# Serum phospholipids in late preterm human infants with hyperbilirubinemia: abnormal versus normal amplitude-integrated EEG

Serum was taken from late preterm infants with neonatal hyperbilirubinemia. The infants were grouped by their amplitude-integrated EEG (aEEG), a simplified bedside recording of brain electrical activity used to detect early neurological abnormalities. Unconjugated bilirubin can cross the immature blood–brain barrier and damage neurons. Lipids, mainly glycerophospholipid species, were measured by targeted HILIC LC-MS/MS in positive and negative ion modes and compared between infants with abnormal and normal aEEG.

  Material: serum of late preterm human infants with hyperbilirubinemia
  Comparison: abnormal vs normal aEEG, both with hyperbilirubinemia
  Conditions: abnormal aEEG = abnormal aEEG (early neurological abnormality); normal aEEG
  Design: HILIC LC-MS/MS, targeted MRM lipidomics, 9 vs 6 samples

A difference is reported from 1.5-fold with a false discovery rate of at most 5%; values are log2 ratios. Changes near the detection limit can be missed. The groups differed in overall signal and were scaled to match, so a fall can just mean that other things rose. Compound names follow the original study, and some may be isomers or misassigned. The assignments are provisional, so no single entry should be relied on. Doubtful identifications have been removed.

Of 46 compounds compared, none was higher and 1 lower in “abnormal aEEG” than in “normal aEEG”.

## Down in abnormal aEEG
PC 16:0_18:2: -0.9, 9/9 agree.

PC 16:0_18:2, a common serum phosphatidylcholine, was lower in infants with abnormal aEEG. This is a case-control comparison of different infants, so differences in gestational age, feeding, bilirubin level or treatment may contribute alongside neurological status.